Title: TG 16:1_35:1

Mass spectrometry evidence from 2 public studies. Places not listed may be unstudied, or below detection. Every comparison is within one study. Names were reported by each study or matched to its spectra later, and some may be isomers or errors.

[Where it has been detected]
* breast cancer cell lines (Homo sapiens) | 1 study
* EO771 cells (Mus musculus) | 1 study

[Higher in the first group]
* mouse EO771 breast cancer cells | palmitoleic acid (5 µM, 2 days) vs DMSO | 4.8× (n=3)